# TG 51:5

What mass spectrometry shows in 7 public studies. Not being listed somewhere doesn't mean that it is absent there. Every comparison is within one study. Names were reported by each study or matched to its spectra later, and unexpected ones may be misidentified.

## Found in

blood plasma (Homo sapiens)	2 studies
blood serum (Homo sapiens)	2 studies
adult (Caenorhabditis elegans)	1 study
breast milk (Homo sapiens)	1 study
ovary (Mytilus edulis)	1 study
testis (Mytilus edulis)	1 study

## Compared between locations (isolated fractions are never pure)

ovary vs testis — Mytilus edulis — 4× higher (n=43)